**CE 22:1**

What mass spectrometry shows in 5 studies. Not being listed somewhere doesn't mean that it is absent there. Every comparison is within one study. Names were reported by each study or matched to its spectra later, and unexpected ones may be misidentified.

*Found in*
  blood plasma (Homo sapiens) | 3 studies
  blood serum (Homo sapiens) | 1 study
  EO771 cells (Mus musculus) | 1 study